# PC 16:0_P-18:1

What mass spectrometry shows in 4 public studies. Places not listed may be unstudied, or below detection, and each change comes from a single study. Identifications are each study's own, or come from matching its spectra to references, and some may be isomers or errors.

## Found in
kidney (Homo sapiens) [1 study]
blood plasma (Homo sapiens) [1 study]
blood plasma (Homo sapiens with Trypanosoma brucei) [1 study]
BV-2 cells (Mus musculus) [1 study]
blood serum (Mus musculus) [1 study]